**Amino acids and biogenic amines in cerebrospinal fluid of rhesus macaques infected with Plasmodium knowlesi**

Cerebrospinal fluid was drawn by lumbar puncture at necropsy from rhesus macaques infected intravenously with Plasmodium knowlesi sporozoites, a monkey malaria parasite that also infects humans. Necropsies were scheduled on day 11 or day 19 after inoculation, and the animal kept until day 19 received subcurative doses of the antimalarial artemether to blunt clinical complications. Amino acids and biogenic amines were quantified with a targeted kit using calibration standards.

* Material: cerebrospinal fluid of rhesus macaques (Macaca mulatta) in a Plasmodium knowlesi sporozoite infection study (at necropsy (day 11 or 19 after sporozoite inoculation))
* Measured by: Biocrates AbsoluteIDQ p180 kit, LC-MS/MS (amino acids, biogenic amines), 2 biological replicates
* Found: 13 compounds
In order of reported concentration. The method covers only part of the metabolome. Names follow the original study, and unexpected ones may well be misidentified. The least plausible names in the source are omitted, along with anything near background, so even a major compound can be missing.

* Glutamine
* Lysine
* Serine
* Creatinine
* Alanine
* Phenylalanine
* Valine
* Isoleucine
* Tyrosine
* Asparagine
* Histidine
* Ornithine
* Spermine

Glutamine is by far the most abundant amino acid measured, well ahead of lysine, serine, alanine and creatinine. The two animals differed in infection duration and drug treatment, so they are not strict replicates of one condition.